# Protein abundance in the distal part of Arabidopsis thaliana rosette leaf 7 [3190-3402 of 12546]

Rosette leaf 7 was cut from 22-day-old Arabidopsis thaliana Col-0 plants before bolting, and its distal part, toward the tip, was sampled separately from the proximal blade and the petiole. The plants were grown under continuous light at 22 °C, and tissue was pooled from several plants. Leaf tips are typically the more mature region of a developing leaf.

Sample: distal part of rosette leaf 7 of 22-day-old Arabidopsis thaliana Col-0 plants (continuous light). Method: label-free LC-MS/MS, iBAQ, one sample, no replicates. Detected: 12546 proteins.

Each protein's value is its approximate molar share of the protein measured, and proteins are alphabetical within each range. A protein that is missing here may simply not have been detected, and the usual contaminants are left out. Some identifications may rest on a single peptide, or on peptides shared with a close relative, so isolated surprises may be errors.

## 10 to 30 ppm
4CLL9 4-coumarate--CoA ligase-like 9
AAE1 Butanoate--CoA ligase AAE1
AAK6 Adenylate kinase isoenzyme 6 homolog
AAPT2 Choline/ethanolaminephosphotransferase 2
ABCB26 ABC transporter B family member 26, chloroplastic
ABCG11 ABC transporter G family member 11
ABCG12 ABC transporter G family member 12
AGD9 Probable ADP-ribosylation factor GTPase-activating protein AGD9
AIG2LC AIG2-like protein C
ANN4 Annexin D4
APK2 Adenylyl-sulfate kinase 2, chloroplastic
APR1 5'-adenylylsulfate reductase 1, chloroplastic
ARAC5 Rac-like GTP-binding protein ARAC5
ARC6 Protein ACCUMULATION AND REPLICATION OF CHLOROPLASTS 6, chloroplastic
At1g06760 Histone H1.1
At1g14210 Uncharacterized protein
At1g22510 E3 ubiquitin-protein ligase RNF170
At1g23180 ARM repeat superfamily protein
At1g23205 (thale cress) hypothetical protein
At1g27190 Probable inactive receptor kinase At1g27190
At1g28140 F3H9.20 protein
At1g28680 (thale cress) hypothetical protein
At1g35537 Defensin-like protein 32
At1g47970 At1g47970
AT1G48550
At1g51730 Ubiquitin-conjugating enzyme family protein
At1g52780 RING-type E3 ubiquitin transferase
At1g53070 Lectin-like protein At1g53070
At1g53430 Probable LRR receptor-like serine/threonine-protein kinase At1g53430
At1g59710 Actin cross-linking protein (DUF569)
At1g59960 NADP-dependent oxidoreductase domain-containing protein
At1g63290 Ribulose-phosphate 3-epimerase
At1g72230 (thale cress) hypothetical protein
At1g75220 Sugar transporter ERD6-like 6
At1g77122 At1g77122
At2g01870 At2g01870
At2g19680 Copia-like retroelement pol polyprotein
At2g20280 Zinc finger CCCH domain-containing protein 21
At2g23820 5'-deoxynucleotidase
At2g31240 Putative kinesin light chain
At2g32640 Uncharacterized protein At2g32640
At2g33180 (thale cress) hypothetical protein
At2g35605 (thale cress) hypothetical protein
At2g37690 phosphoribosylaminoimidazole carboxylase
At2g38710 Uncharacterized protein At2g38710
At2g40730 CTEXP
At2g44230 At2g44230/F4I1.4
At2g44760 Dihydroorotate dehydrogenase (DUF3598)
At2g45460 SMAD/FHA domain-containing protein
At3g01130 ATP synthase E chain
At3g05600 soluble epoxide hydrolase
At3g07090 AT3G07090 protein
At3g09860 Uncharacterized protein
At3g13060 YTH domain-containing family protein
At3g13800 At3g13800
At3g18215 (thale cress) hypothetical protein
At3g19000 2-oxoglutarate (2OG) and Fe(II)-dependent oxygenase superfamily protein
At3g19810 Large ribosomal RNA subunit accumulation protein YCED homolog 1, chloroplastic
At3g21140 Pyridoxamine 5'-phosphate oxidase family protein
At3g25150 AT3g25150/MJL12_9
At3g28460 Methyltransferase
At3g28760 3-dehydroquinate synthase
At3g46100 Histidine--tRNA ligase, chloroplastic/mitochondrial
AT3G50590
At3g51050 FG-GAP repeat-containing protein
At3g52920 Uncharacterized protein At3g52920
AT3G61540
At3g62310 Probable pre-mRNA-splicing factor ATP-dependent RNA helicase DEAH2
At3g62560 small monomeric GTPase
At4g01037 Protein WHAT'S THIS FACTOR 1 homolog, chloroplastic
At4g02725 At4g02725
At4g03150 Uncharacterized protein
At4g10100 Molybdopterin synthase sulfur carrier subunit
AT4G12290
At4g14360 Probable methyltransferase PMT3
At4g17260 L-lactate dehydrogenase
At4g18596 Pollen-specific protein-like At4g18596
At4g27390 Uncharacterized protein AT4g27390
At4g28740 LOW PSII ACCUMULATION-like protein
AT4G29520
At4g31140 Glucan endo-1,3-beta-glucosidase 5
At4g32680 Transmembrane protein
At4g34215 Probable carbohydrate esterase At4g34215
At4g34730 Probable ribosome-binding factor A, chloroplastic
At5g03660 Uncharacterized protein
At5g05670 Signal recognition particle receptor subunit beta
At5g05960 AT5G05960 protein
At5g14790 TOG domain-containing protein
At5g15910 NAD(P)-binding Rossmann-fold superfamily protein
At5g16730 WEB family protein At5g16730, chloroplastic
At5g16940 Carbon-sulfur lyase
At5g27450 Mevalonate kinase
At5g38990 Probable receptor-like protein kinase At5g38990
At5g39080 Uncharacterized protein
At5g42570 Endoplasmic reticulum transmembrane protein
AT5G46020
At5g48335 At5g48335
At5g48610 Myb-like protein X
At5g49215 Pectin lyase-like superfamily protein
At5g58090 Glucan endo-1,3-beta-glucosidase 6
At5g59730 Exocyst subunit Exo70 family protein
ATTI3 Defensin-like protein 194
BAG4 BAG family molecular chaperone regulator 4
BGLU16 Beta-glucosidase 16
BOLA1 Protein BOLA1, chloroplastic
BSK5 Serine/threonine-protein kinase BSK5
BSK7 Serine/threonine-protein kinase BSK7
CAD1 Probable cinnamyl alcohol dehydrogenase 1
CAR7 Protein C2-DOMAIN ABA-RELATED 7
CCR4-4 Carbon catabolite repressor protein 4 homolog 4
CIA1 Protein CIA1
CIPK26 CBL-interacting serine/threonine-protein kinase 26
CML14 Probable calcium-binding protein CML14
COG0212 5-formyltetrahydrofolate cyclo-ligase-like protein COG0212
COV1 Protein CONTINUOUS VASCULAR RING 1
CPK21 Calcium-dependent protein kinase 21
CRK10 Cysteine-rich receptor-like protein kinase 10
CYP71B6 Cytochrome P450 71B6
DCI1 Delta(3,5)-Delta(2,4)-dienoyl-CoA isomerase, peroxisomal
DEGP7 Protease Do-like 7
DGD2 Digalactosyldiacylglycerol synthase 2, chloroplastic
DMR6 Protein DOWNY MILDEW RESISTANCE 6
EBM Mannosylglycoprotein endo-beta-mannosidase
EIF(ISO)4G2 Eukaryotic translation initiation factor isoform 4G-2
EIF4E1 Eukaryotic translation initiation factor 4E-1
EPSIN2 Clathrin interactor EPSIN 2
EULS3 Ricin B-like lectin EULS3
EXPA3 Expansin-A3
FHIT Bifunctional bis(5'-adenosyl)-triphosphatase/adenylylsulfatase FHIT
FLS1 Flavonol synthase/flavanone 3-hydroxylase
FTSH3 ATP-dependent zinc metalloprotease FTSH 3, mitochondrial
FTSH9 ATP-dependent zinc metalloprotease FTSH 9, chloroplastic
FTSHI1 Probable inactive ATP-dependent zinc metalloprotease FTSHI 1, chloroplastic
GAE1 UDP-glucuronate 4-epimerase 1
GAUT8 Galacturonosyltransferase 8
GLCAK1 Glucuronokinase 1
HEMA2 Glutamyl-tRNA reductase 2, chloroplastic
HSP70-15 Heat shock 70 kDa protein 15
IAN9 Immune-associated nucleotide-binding protein 9
IPK2a Inositol polyphosphate multikinase alpha
IQD31 Protein IQ-DOMAIN 31
ISA2 Isoamylase 2, chloroplastic
ISE2 DExH-box ATP-dependent RNA helicase DExH15 chloroplastic
KTI5 Kunitz trypsin inhibitor 5
LESV Protein LIKE EARLY STARVATION, chloroplastic
LON1 Lon protease homolog 1, mitochondrial
LSM8 Sm-like protein LSM8
LYSA1 Diaminopimelate decarboxylase 1, chloroplastic
MAP70.1 Microtubule-associated protein 70-1
MCCB Methylcrotonoyl-CoA carboxylase beta chain, mitochondrial
MEFG2 Elongation factor G-2, mitochondrial
MTERF4 Transcription termination factor MTERF4, chloroplastic
MVP1 Inactive GDSL esterase/lipase-like protein 25
NAS4 Probable nicotianamine synthase 4
NLP2 Deaminated glutathione amidase, chloroplastic/cytosolic
NPF2.10 Protein NRT1/ PTR FAMILY 2.10
NPF8.1 Protein NRT1/ PTR FAMILY 8.1
NPF8.3 Protein NRT1/ PTR FAMILY 8.3
NUDT2 Nudix hydrolase 2
OEP21B Outer envelope pore protein 21B, chloroplastic
PAL3 Phenylalanine ammonia-lyase 3
PAP12 Fe(3+)-Zn(2+) purple acid phosphatase 12
PDIL5-1 Protein disulfide-isomerase 5-1
PERK1 Proline-rich receptor-like protein kinase PERK1
PME35 Probable pectinesterase/pectinesterase inhibitor 35
PMRT15 Protein arginine N-methyltransferase 1.5
PTI12 PTI1-like tyrosine-protein kinase 2
PUMY Pseudouridine-5'-phosphate glycosidase
PUX8 Plant UBX domain-containing protein 8
RABE1D Ras-related protein RABE1d
RD19C Probable cysteine protease RD19C
RFNR2 Ferredoxin--NADP reductase, root isozyme 2, chloroplastic
RFS5 Probable galactinol--sucrose galactosyltransferase 5
RGLG4 E3 ubiquitin-protein ligase RGLG4
RH37 DEAD-box ATP-dependent RNA helicase 37
RH8 DEAD-box ATP-dependent RNA helicase 8
RLPH2 Tyrosine-protein phosphatase RLPH2
RPA2A Replication protein A 32 kDa subunit A
RPH1 Protein RESISTANCE TO PHYTOPHTHORA 1, chloroplastic
RPI2 Probable ribose-5-phosphate isomerase 2
RPL13AD Large ribosomal subunit protein uL13w
RPL7D Large ribosomal subunit protein uL30w
RPN9B 26S proteasome non-ATPase regulatory subunit 13 homolog B
RPS10 Small ribosomal subunit protein uS10m
RPS11B Small ribosomal subunit protein uS17y
RPS5B Small ribosomal subunit protein uS7y
RRA3 Arabinosyltransferase RRA3
SBT1.3 Subtilisin-like protease SBT1.3
SCPL25 Serine carboxypeptidase-like 25
SCPL42 Serine carboxypeptidase-like 42
SCPL48 Serine carboxypeptidase-like 48
SDR3a Short-chain dehydrogenase reductase 3a
SEC23B Protein transport protein SEC23 B
SRP14 Signal recognition particle 14 kDa protein
SS2 Starch synthase 2, chloroplastic/amyloplastic
SS3 Starch synthase 3, chloroplastic/amyloplastic
SS4 Probable starch synthase 4, chloroplastic/amyloplastic
STT3B Dolichyl-diphosphooligosaccharide--protein glycosyltransferase subunit STT3B
SUC2 Sucrose transport protein SUC2
SUMO2 Small ubiquitin-related modifier 2
TGD3 Protein TRIGALACTOSYLDIACYLGLYCEROL 3, chloroplastic
TH2 Bifunctional TH2 protein, mitochondrial
TIM22-2 Chloroplastic import inner membrane translocase subunit TIM22-2
TOPP1 Serine/threonine-protein phosphatase PP1 isozyme 1
TOPP2 Serine/threonine-protein phosphatase PP1 isozyme 2
TRM112A Multifunctional methyltransferase subunit TRM112 homolog A
TUBB1 Tubulin beta-1 chain
UBC3 Ubiquitin-conjugating enzyme E2 3
UBL5 Ubiquitin-like protein 5
UGT75B1 UDP-glycosyltransferase 75B1
WAK1 Wall-associated receptor kinase 1
XTH28 Probable xyloglucan endotransglucosylase/hydrolase protein 28
XXT2 Xyloglucan 6-xylosyltransferase 2